Metabolites detected in gut contents and feces of the Chinese giant salamander (Andrias davidianus), negative-ion LC-MS

Gut contents and feces were collected from Chinese giant salamanders of different ages, a long-lived amphibian, and extracted with cold methanol, acetonitrile and water. The extracts were surveyed by reverse-phase liquid chromatography–mass spectrometry in negative-ion mode, and compounds were annotated by accurate mass and fragmentation matched against spectral libraries. This page lists the compounds reported across all animals together.

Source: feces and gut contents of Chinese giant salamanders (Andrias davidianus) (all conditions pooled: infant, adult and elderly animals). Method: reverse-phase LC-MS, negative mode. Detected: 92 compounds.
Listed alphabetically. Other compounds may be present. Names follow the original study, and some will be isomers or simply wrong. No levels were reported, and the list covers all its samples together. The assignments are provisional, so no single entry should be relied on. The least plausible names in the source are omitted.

2-Hydroxy-3-methylbutyric acid
3-Methyl-2-oxovaleric acid
4-Hydroxybenzoic acid
4-Pyridoxic acid
Ala-Ile
Ala-Val
Arachidic acid
Arachidonic acid
Asn-Ala
Asn-Phe
Aspartic acid
Azelaic acid
Biotin
Chenodeoxycholic acid
Citric acid
Citrulline
Deoxycholic acid
Deoxyguanosine
Deoxyinosine
Deoxyuridine
Fructose
Galactose
gamma-Glu-Gly
Gln-Phe
Glutamic acid
Glutamine
Glutaric acid
Gly-Leu
Gly-Phe
Gly-Pro
Glycerophosphoinositol
Guanosine
His-Pro
Hypoxanthine
Ile-Asn
Ile-Ile
Ile-Pro
Ile-Ser
Ile-Trp
Ile-Tyr
Ile-Val
Inosine
Ketoleucine
Lactic acid
Leu-Gly
Leu-Leu
Leu-Met
Leu-Pro
Leu-Trp
Leu-Tyr
LPC 16:0
LPC 16:1
LPC 18:0
LPC 18:1
LPC 18:2
LPC 20:4
LPE 16:0
LPE 16:1
LPE 18:0
LPE 18:1
LPG 16:0
LPG 18:1
Lysine
Malic acid
Maltotetraose
Ornithine
Orotic acid
Phe-Glu
Phenylalanine
Phenylpyruvic acid
Serine
Taurine
Thr-Ile
Thr-Leu
Thr-Phe
Threonine
Trp-Ile
Tryptophan
Tyr-Ile
Tyr-Phe
Tyrosine
Uric acid
Uridine
Val-Asn
Val-Ile
Val-Leu
Val-Phe
Val-Trp
Val-Tyr
Xanthine
Xanthosine
Xanthurenic acid

Short dipeptides make up a large part of the list, consistent with protein digestion in the gut. Because leucine and isoleucine have the same mass, dipeptide names such as Ile-Val or Leu-Pro may not distinguish those isomers. The secondary bile acid deoxycholic acid and purine breakdown products such as hypoxanthine, xanthine and uric acid are also among the names reported.